Title: Choline (entries 1 to 262 of 525)

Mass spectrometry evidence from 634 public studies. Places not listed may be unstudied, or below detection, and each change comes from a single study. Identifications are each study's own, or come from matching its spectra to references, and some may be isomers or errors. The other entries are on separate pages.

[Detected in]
  blood serum (Mus musculus): 38 studies
  blood serum (Homo sapiens): 36 studies
  blood plasma (Homo sapiens): 33 studies
  feces (Mus musculus): 33 studies
  feces (Homo sapiens): 29 studies
  liver (Mus musculus): 20 studies
  blood serum (Rattus norvegicus): 12 studies
  urine (Homo sapiens): 10 studies
  blood plasma (Mus musculus): 10 studies
  rumen fluid (Bos taurus): 9 studies
  cecal contents (Mus musculus): 9 studies
  heart (Mus musculus): 6 studies
  colon contents (Mus musculus): 6 studies
  brain (Mus musculus): 6 studies
  cecal contents (Gallus gallus): 5 studies
  blood plasma (Rattus norvegicus): 5 studies
  cultured cells (Staphylococcus aureus): 5 studies
  intestinal contents (Mus musculus): 4 studies
  hippocampus (Mus musculus): 4 studies
  cecal contents (Rattus norvegicus): 4 studies
  blood serum (Sus scrofa): 4 studies
  blood serum (Bos taurus): 3 studies
  leaf (Camellia sinensis): 3 studies
  saliva (Homo sapiens): 3 studies
  MDA-MB-231 cells (Homo sapiens): 3 studies
  colon (Mus musculus): 3 studies
  gastrocnemius muscle (Mus musculus): 3 studies
  bone marrow-derived macrophages (Mus musculus): 3 studies
  feces (Rattus norvegicus): 3 studies
  cultured cells (Saccharomyces cerevisiae): 3 studies
  rumen fluid (Bos grunniens): 2 studies
  feces (Bos taurus): 2 studies
  rectal contents (Bos taurus): 2 studies
  milk (Bos taurus): 2 studies
  blood serum (Capra hircus): 2 studies
  intestinal contents (Cyprinus carpio): 2 studies
  head (Drosophila melanogaster): 2 studies
  liver (Eleutheronema tetradactylum): 2 studies
  blood serum (Gallus gallus): 2 studies
  HEK293 cells (Homo sapiens): 2 studies
  nasal lavage fluid (Homo sapiens): 2 studies
  blood (Homo sapiens): 2 studies
  U2OS cells (Homo sapiens): 2 studies
  A549 cells (Homo sapiens): 2 studies
  AGS cells (Homo sapiens): 2 studies
  cerebrospinal fluid (Homo sapiens): 2 studies
  synovial fluid (Homo sapiens): 2 studies
  sputum (Homo sapiens): 2 studies
  breast milk (Homo sapiens): 2 studies
  THP-1 cells (Homo sapiens): 2 studies
  cultured cells (Klebsiella pneumoniae): 2 studies
  cultured cells (Komagataella phaffii): 2 studies
  intestinal contents (Larimichthys crocea): 2 studies
  hematopoietic stem cells (Mus musculus): 2 studies
  placenta (Mus musculus): 2 studies
  stomach (Mus musculus): 2 studies
  RAW264.7 cells (Mus musculus): 2 studies
  skeletal muscle (Mus musculus): 2 studies
  cerebral cortex (Mus musculus): 2 studies
  quadriceps muscle (Mus musculus): 2 studies
  liver (Oncorhynchus mykiss): 2 studies
  grain (Oryza sativa): 2 studies
  rumen fluid (Ovis aries): 2 studies
  liver (Rattus norvegicus): 2 studies
  heart (Sus scrofa): 2 studies
  feces (Sus scrofa): 2 studies
  cultured cells (Thalassiosira pseudonana): 2 studies
  bloodstream form (Trypanosoma brucei): 2 studies
  leaf (Vitis vinifera): 2 studies
  wine (Vitis vinifera): 2 studies
  intestinal contents (Acrossocheilus fasciatus): 1 study
  salivary gland (Aedes aegypti): 1 study
  venom (Agkistrodon piscivorus): 1 study
  skin (Ahaetulla prasina): 1 study
  leaf (Amaranthus caudatus): 1 study
  seed (Amaranthus caudatus): 1 study
  leaf (Amaranthus cruentus): 1 study
  seed (Amaranthus cruentus): 1 study
  leaf (Amaranthus hypochondriacus): 1 study
  seed (Amaranthus hypochondriacus): 1 study
  embryo (Anopheles gambiae): 1 study
  liver (Aquarana catesbeiana): 1 study
  leaf (Arabidopsis lyrata): 1 study
  leaf (Arabidopsis thaliana): 1 study
  leaf (Arabidopsis thaliana with Botrytis cinerea): 1 study
  leaf (Arachis hypogaea): 1 study
  mycelium (Aspergillus fumigatus): 1 study
  coelomic fluid (Azumapecten farreri): 1 study
  cultured cells (Bacillus siamensis): 1 study
  taproot (Beta vulgaris): 1 study
  brain (Bombus terrestris): 1 study
  hemolymph (Bombus terrestris): 1 study
  whole larva (Bombyx mori): 1 study
  liver (Bos grunniens): 1 study
  jejunum (Bos grunniens): 1 study
  jejunum (Bos grunniens with Escherichia coli): 1 study
  jejunum (Bos grunniens with Escherichia coli with Pediococcus pentosaceus): 1 study
  liver (Bos taurus): 1 study
  rumen epithelium (Bos taurus): 1 study
  blood plasma (Bos taurus): 1 study
  jejunal contents (Bos taurus): 1 study
  colostrum (Bos taurus): 1 study
  mammary epithelial cells (Bos taurus): 1 study
  venom (Bothrops moojeni): 1 study
  venom (Bungarus multicinctus): 1 study
  copepodite (Calanus helgolandicus with Calanus finmarchicus): 1 study
  tea infusion (Camellia sinensis): 1 study
  cultured cells (Candida glabrata): 1 study
  cerebrospinal fluid (Canis lupus familiaris): 1 study
  inflorescence (Cannabis sativa): 1 study
  blood plasma (Capra hircus): 1 study
  testis (Capra hircus): 1 study
  rectal contents (Capra hircus): 1 study
  rumen fluid (Capra hircus): 1 study
  feces (Capra hircus): 1 study
  ovary (Capra hircus): 1 study
  uterus (Capra hircus): 1 study
  shoot apical meristem (Carica papaya): 1 study
  venom (Cerastes cerastes): 1 study
  feces (Cervus elaphus): 1 study
  cultured cells (Chaetoceros affinis): 1 study
  leaf (Chimonobambusa quadrangularis): 1 study
  cultured cells (Chlorella sp.): 1 study
  fruit pith (Citrus reticulata): 1 study
  cultured cells (Coscinodiscus radiatus): 1 study
  cultured cells (Coscinodiscus radiatus with Marinobacter sp. CS1): 1 study
  cultured cells (Coscinodiscus radiatus with Mameliella sp. CS4): 1 study
  sperm (Crassostrea gigas): 1 study
  oocytes (Crassostrea gigas): 1 study
  CHO cells (Cricetulus griseus): 1 study
  venom (Crotalus durissus): 1 study
  venom (Crotalus viridis): 1 study
  root (Cucurbita pepo): 1 study
  venom (Daboia siamensis): 1 study
  xylem (Dalbergia odorifera): 1 study
  larva (Danio rerio): 1 study
  venom (Dendroaspis polylepis): 1 study
  carcass (Drosophila melanogaster): 1 study
  whole body (Drosophila melanogaster): 1 study
  hemolymph (Drosophila melanogaster): 1 study
  gut (Eisenia fetida): 1 study
  brain (Eleutheronema tetradactylum): 1 study
  intestine (Eleutheronema tetradactylum): 1 study
  epidermis (Epinephelus fuscoguttatus x Epinephelus lanceolatus): 1 study
  floral nectar (Eriobotrya japonica): 1 study
  hepatopancreas (Eriocheir sinensis): 1 study
  cultured cells (Euglena gracilis): 1 study
  blood serum (Felis catus): 1 study
  feces (Felis catus): 1 study
  root (Fragaria x ananassa): 1 study
  fruit (Fragaria x ananassa): 1 study
  fruit (Fragaria × ananassa): 1 study
  stem (Fraxinus pennsylvanica): 1 study
  mycelium (Fusarium oxysporum): 1 study
  lung (Gallus gallus): 1 study
  lung (Gallus gallus with Avian orthoavulavirus 1): 1 study
  blood plasma (Gallus gallus): 1 study
  blood plasma (Gallus gallus with Mycoplasma synoviae): 1 study
  breast muscle (Gallus gallus): 1 study
  cecum (Gallus gallus): 1 study
  feces (Gallus gallus): 1 study
  tuber (Gastrodia elata with Heyndrickxia coagulans): 1 study
  choanosome (Geodia barretti): 1 study
  cultured cells (Gephyrocapsa oceanica): 1 study
  leaf (Ginkgo biloba): 1 study
  mycelium (Glomerella cingulata): 1 study
  root (Glycine max): 1 study
  cultured cells (Hannaella zeae): 1 study
  erythroblasts (Homo sapiens): 1 study
  nasal cavity (Homo sapiens): 1 study
  liver (Homo sapiens): 1 study
  HONE-1 cells (Homo sapiens): 1 study
  T47D cells (Homo sapiens): 1 study
  MT-4 cells (Homo sapiens): 1 study
  colorectal tumor (Homo sapiens): 1 study
  carotid atherosclerotic plaque (Homo sapiens): 1 study
  NCI-H2452 cells (Homo sapiens): 1 study
  vagina (Homo sapiens): 1 study
  HCT116 cells (Homo sapiens): 1 study
  Huh7 cells (Homo sapiens): 1 study
  H1792 cells (Homo sapiens): 1 study
  colostrum (Homo sapiens): 1 study
  dried blood spot (Homo sapiens): 1 study
  stomach (Homo sapiens): 1 study
  diabetic foot ulcer (Homo sapiens with Staphylococcus aureus): 1 study
  colon (Homo sapiens): 1 study
  THLE-2 cells (Homo sapiens): 1 study
  left atrial appendage (Homo sapiens): 1 study
  monocytes (Homo sapiens): 1 study
  CD14+ monocytes (Homo sapiens): 1 study
  thrombus (Homo sapiens): 1 study
  skin fibroblasts (Homo sapiens): 1 study
  seminal plasma (Homo sapiens): 1 study
  platelets (Homo sapiens): 1 study
  A549 cells (Homo sapiens with Alphainfluenzavirus influenzae): 1 study
  glioma cells (Homo sapiens): 1 study
  kidney (Homo sapiens): 1 study
  vitreous humor (Homo sapiens): 1 study
  biliary organoids (Homo sapiens): 1 study
  podocytes (Homo sapiens): 1 study
  SH-SY5Y cells (Homo sapiens): 1 study
  gastric cancer cell lines (Homo sapiens): 1 study
  AGS cells (Homo sapiens with Helicobacter pylori): 1 study
  AGS cells (Homo sapiens with Helicobacter pylori with Latilactobacillus sakei): 1 study
  A2780/DDP cells (Homo sapiens): 1 study
  breast (Homo sapiens): 1 study
  bronchial epithelial lining fluid (Homo sapiens): 1 study
  Ramos cells (Homo sapiens): 1 study
  B cells (Homo sapiens): 1 study
  B cells (Homo sapiens with Human gammaherpesvirus 4): 1 study
  PC-3M cells (Homo sapiens): 1 study
  ciPTEC cells (Homo sapiens): 1 study
  skin (Homo sapiens): 1 study
  patient-derived xenograft tumor (Homo sapiens with Mus musculus): 1 study
  breast tumor (Homo sapiens): 1 study
  meconium (Homo sapiens): 1 study
  leukocytes (Homo sapiens): 1 study
  cerebrospinal fluid (Homo sapiens with Trypanosoma brucei): 1 study
  blood plasma (Homo sapiens with Trypanosoma brucei): 1 study
  oropharynx (Homo sapiens): 1 study
  SCC13 cells (Homo sapiens): 1 study
  MCF-7 cells (Homo sapiens): 1 study
  NCI-H295R cells (Homo sapiens): 1 study
  activated T cells (Homo sapiens): 1 study
  glioblastoma xenograft (Homo sapiens with Mus musculus): 1 study
  H9 embryonic stem cells (Homo sapiens): 1 study
  ascending aorta (Homo sapiens): 1 study
  OVCAR-8 cells (Homo sapiens): 1 study
  786-O cells (Homo sapiens): 1 study
  follicular fluid (Homo sapiens): 1 study
  in vitro-differentiated adipocytes (Homo sapiens): 1 study
  pancreas (Homo sapiens): 1 study
  Panc 10.05 cells (Homo sapiens): 1 study
  HepG2 cells (Homo sapiens): 1 study
  ISE6 cells (Ixodes scapularis): 1 study
  ISE6 cells (Ixodes scapularis with Anaplasma phagocytophilum): 1 study
  ISE6 cells (Ixodes scapularis with Borrelia burgdorferi): 1 study
  ISE6 cells (Ixodes scapularis with Rickettsia buchneri): 1 study
  promastigotes (Leishmania lainsoni): 1 study
  axenic amastigotes (Leishmania lainsoni): 1 study
  bud (Lycium barbarum): 1 study
  forewing (Lycorma delicatula): 1 study
  anterior insular cortex (Macaca fascicularis): 1 study
  parietal cortex (Macaca fascicularis): 1 study
  primary visual cortex (Macaca fascicularis): 1 study
  colon (Macaca fascicularis): 1 study
  hemolymph (Macrobrachium rosenbergii): 1 study
  hepatopancreas (Macrobrachium rosenbergii): 1 study
  flower bud (Malus domestica): 1 study
  root (Medicago sativa): 1 study
  seed (Medicago truncatula): 1 study
  cultured cells (Mesotaenium endlicherianum): 1 study
  intestinal contents (Micropterus salmoides): 1 study
  venom (Micrurus spixii): 1 study
  venom (Micrurus surinamensis): 1 study
  acute myeloid leukemia cells (Mus musculus): 1 study
  bone marrow mesenchymal stromal cells (Mus musculus): 1 study
  glioblastoma (Mus musculus): 1 study
  LSK cells (Mus musculus): 1 study
  duodenal contents (Mus musculus): 1 study
  jejunal contents (Mus musculus): 1 study
  ileal contents (Mus musculus): 1 study